## Metabolites identified in alfalfa (Medicago sativa) roots, nodulated and non-nodulated, with and without alkali stress

Roots of 12-week-old alfalfa plants (cultivar Longmu 806) grown in sand were harvested together with any nodules. Some plants had been inoculated with rhizobia and switched to nitrogen-free nutrient solution so that they relied on symbiotic nitrogen fixation, while the others received 1/5-strength Hoagland solution. Plants of each group were exposed to 200 mmol/L sodium bicarbonate, an alkaline salt, for six days, alongside untreated controls. Polar extracts were derivatized and profiled by gas chromatography with time-of-flight mass spectrometry, and the names here are pooled across all four conditions.

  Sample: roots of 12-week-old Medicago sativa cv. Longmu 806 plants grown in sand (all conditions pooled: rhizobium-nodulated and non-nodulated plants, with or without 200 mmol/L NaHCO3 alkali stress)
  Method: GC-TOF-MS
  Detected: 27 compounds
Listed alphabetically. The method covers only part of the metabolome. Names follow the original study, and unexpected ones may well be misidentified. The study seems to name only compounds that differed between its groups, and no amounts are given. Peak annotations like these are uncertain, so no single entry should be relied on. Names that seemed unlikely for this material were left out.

  2-Oxoglutaric acid
  Alanine
  Asparagine
  Fructose
  Fumaric acid
  GABA
  Galactinol
  Galactose
  Glucose
  Glucose 6-phosphate
  Glutamine
  Glyceric acid
  Glycerol 1-phosphate
  Glycine
  Isocitric acid
  Leucine
  Maltose
  Methionine
  Proline
  Ribose
  Serine
  Succinic acid
  Threonic acid
  Threonine
  Trehalose
  Valine
  Xylose

The identified compounds are central primary metabolites: amino acids including proline, GABA, asparagine and glutamine, the TCA-cycle acids 2-oxoglutarate, isocitrate, succinate and fumarate, and sugars and sugar derivatives such as glucose, fructose, galactose and galactinol. Because nodules were harvested with the roots, some compounds, trehalose for instance, may come partly from the rhizobial bacteroids rather than from plant cells. The list gives no amounts and does not show which condition each compound was found in.